## Metabolites detected in mouse feces by positive-mode LC-MS/MS in a DSS colitis and exosome treatment study

This list comes from feces of healthy mice, of mice with colitis induced by a week of dextran sulfate sodium (DSS), and of DSS-treated mice that were also given mesenchymal stem cell-derived exosomes by intraperitoneal injection. DSS damages the colonic epithelium, and the exosomes were tested as a way to promote its repair. Methanol extracts were analysed by reverse-phase liquid chromatography with positive-mode electrospray mass spectrometry. The names are those annotated across all groups together, without amounts.

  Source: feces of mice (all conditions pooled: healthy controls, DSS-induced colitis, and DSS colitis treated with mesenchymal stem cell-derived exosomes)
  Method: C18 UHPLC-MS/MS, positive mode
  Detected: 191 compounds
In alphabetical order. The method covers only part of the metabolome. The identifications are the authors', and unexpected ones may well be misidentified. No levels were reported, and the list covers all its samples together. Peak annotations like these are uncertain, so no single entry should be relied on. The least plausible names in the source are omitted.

  1-Methylhistidine
  12-Ketochenodeoxycholic acid
  2-Oxoadipic acid
  3,12-Dioxocholanic acid
  3,4-Dihydroxyphenylacetic acid
  3-Hydroxy-3-methylglutaric acid
  3-Hydroxyanthranilic acid
  4-Acetamidobutanoic acid
  4-Guanidinobutanoic acid
  4-Hydroxybenzoic acid
  4-Hydroxyproline
  5'-Methylthioadenosine
  7-Ketodeoxycholic acid
  7alpha-Hydroxy-3-oxo-5beta-cholan-24-oic acid
  9-HODE
  Acetoacetic acid
  Adenine
  ADMA
  Agmatine
  Ala-Cys
  Ala-Leu
  Ala-Phe
  Ala-Ser
  Ala-Trp
  AMP
  Arg-Leu
  Arg-Phe
  Arginine
  Betaine
  Biliverdin
  Biotin
  Campesterol
  CAR 10:0
  CAR 12:0
  CAR 14:0
  CAR 16:0
  CAR 16:1
  CAR 18:1
  CAR 18:2
  CAR 2:0
  CAR 3:0
  CAR 4:0
  CAR 6:0
  CAR 8:0
  Carnitine
  Choline
  Citrulline
  Creatine
  Creatinine
  Cyclo(Pro-Val)
  Cys-Gly
  Deoxyadenosine
  Deoxycytidine
  Dihydrodaidzein
  Dimethylglycine
  Equol
  Ethylmalonic acid
  GABA
  gamma-Glu-Leu
  gamma-Linolenic acid
  Glu-Pro
  Glucosamine
  Glucuronic acid
  Glutamine
  Glutarylcarnitine
  Gly-Gln
  Gly-Leu
  Gly-Met
  Gly-Phe
  Gly-Val
  Glycerophosphocholine
  Guanine
  His-Ala
  His-Glu
  His-Leu
  His-Pro
  Homoarginine
  Ile-Gln
  Ile-Ile
  Ile-Pro
  Ile-Ser
  Ile-Tyr
  Ile-Val
  Imidazolepropionic acid
  Indole
  Indole-3-acetic acid
  Indole-3-propionic acid
  Kynurenic acid
  Leu-Ala
  Leu-Asn
  Leu-Asp
  Leu-Lys
  Leu-Phe
  Leu-Thr
  Leu-Val
  Leucine
  Linoleic acid
  LPC 14:0
  LPC 16:0
  LPC 16:1
  LPC 18:3
  LPC 20:2
  LPC 20:4
  LPC 22:6
  LPC O-16:0
  LPC O-18:0
  LPE 15:0
  LPE 18:2
  Lys-Ala
  Lys-Leu
  Lys-Phe
  Lys-Pro
  Lys-Trp
  Lys-Tyr
  Lys-Val
  Mannitol
  Met-Asn
  Met-Phe
  Met-Trp
  Methionine
  Methionine sulfoxide
  MG 16:0
  MG 16:1
  MG 18:0
  MG 18:1
  N-Acetyllysine
  N-Acetylputrescine
  N6,N6,N6-Trimethyllysine
  N6-Methyladenosine
  N8-Acetylspermidine
  Palmitamide
  Palmitoleic acid
  Phe-Asn
  Phe-Phe
  Phe-Pro
  Phe-Ser
  Phenylalanine
  Pipecolic acid
  Pro-Arg
  Pro-Hyp
  Pro-Ile
  Pro-Met
  Pro-Pro
  Pro-Trp
  Pro-Tyr
  Pro-Val
  Proline
  Pyridoxine
  Pyroglutamic acid
  Pyropheophorbide a
  Riboflavin
  Ser-Leu
  Ser-Pro
  Ser-Tyr
  Ser-Val
  Serotonin
  Soyasapogenol A
  Stearoyl ethanolamide
  Stercobilin
  Taurine
  Taurodeoxycholic acid
  Thr-Glu
  Thr-Leu
  Thr-Lys
  Thr-Phe
  Thr-Pro
  Thr-Ser
  Thr-Thr
  Thr-Trp
  Thr-Tyr
  Threonine
  Thymine
  Trp-Asp
  Trp-Leu
  Trp-Ser
  Tryptophan
  Tyr-Gln
  Tyr-Met
  Tyr-Trp
  Tyrosine
  Urocanic acid
  Val-Arg
  Val-Asn
  Val-Gln
  Val-Glu
  Val-His
  Val-Met
  Val-Phe
  Val-Pro
  Val-Val
  Xylose

Alongside amino acids, many dipeptides and a series of acylcarnitines, the list includes compounds that come from the diet after processing by gut bacteria. Examples are equol and dihydrodaidzein from soy isoflavones, pyropheophorbide a from chlorophyll, and soyasapogenol A from soy saponins; campesterol is a plant sterol taken in with the diet. Stercobilin, indole-3-propionic acid and imidazolepropionic acid are typical microbial products. Isomeric dipeptides such as those containing Ile or Leu may not be told apart.